# Untargeted negative-mode LC-MS survey of metabolites in mouse blood serum

Blood serum from laboratory mice was extracted with methanol and analysed by reverse-phase liquid chromatography with high-resolution mass spectrometry in negative ion mode. The study includes several experimental groups whose nature is not described, so this page pools all serum samples. Negative mode favours acidic molecules such as fatty acids, organic acids and sulfated conjugates. Annotations are putative, based on accurate mass and, where available, fragment spectra.

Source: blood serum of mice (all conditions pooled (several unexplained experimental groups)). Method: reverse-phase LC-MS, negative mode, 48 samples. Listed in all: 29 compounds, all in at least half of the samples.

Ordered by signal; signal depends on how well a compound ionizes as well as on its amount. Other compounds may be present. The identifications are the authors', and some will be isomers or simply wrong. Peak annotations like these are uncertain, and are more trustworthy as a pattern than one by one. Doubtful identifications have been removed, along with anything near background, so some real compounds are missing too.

| rank | metabolite |
| --- | --- |
| 1 | Arachidonic acid |
| 2 | Docosapentaenoic acid |
| 3 | p-Cresol sulfate |
| 4 | Glycerol 1-phosphate |
| 5 | Uric acid |
| 6 | 13-HODE |
| 7 | FA 17:1 |
| 8 | 3-Methyl-2-oxovaleric acid |
| 9 | Threonic acid |
| 10 | Hippuric acid |
| 11 | Glyceric acid |
| 12 | Chenodeoxycholic acid |
| 13 | Acetylglycine |
| 14 | N-Acetylalanine |
| 15 | LPC 16:0 |
| 16 | Phenylacetylglycine |
| 17 | N-Acetylneuraminic acid |
| 18 | FA 24:1 |
| 19 | LPE 18:2 |
| 20 | Taurodeoxycholic acid |
| 21 | Phenyllactic acid |
| 22 | Nonanoic acid |
| 23 | gamma-Glu-Gly |
| 24 | CAR 12:0 |
| 25 | Ascorbic acid |
| 26 | Kynurenic acid |
| 27 | LPC 18:2 |
| 28 | Behenic acid |
| 29 | N2,N2-Dimethylguanosine |

Long-chain polyunsaturated fatty acids, arachidonic acid and docosapentaenoic acid, lead the list. Several compounds made jointly by gut microbes and the host are detected, including p-cresol sulfate, hippuric acid and phenylacetylglycine. Bile acids such as chenodeoxycholic and taurodeoxycholic acid are also present at lower intensity.